# TG 18:0_18:1_22:5

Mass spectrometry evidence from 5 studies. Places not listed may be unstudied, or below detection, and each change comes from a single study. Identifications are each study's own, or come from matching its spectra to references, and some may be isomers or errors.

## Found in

• kidney marrow (Danio rerio) | 1 study
• kidney (Mus musculus) | 1 study
• retina (Mus musculus) | 1 study
• liver (Mus musculus) | 1 study
• liver (Sus scrofa) | 1 study

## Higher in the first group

• high-fat diet vs normal control chow [kidneys of 8-month-old female C57BL/6J mice]: 1.5-fold (n=3)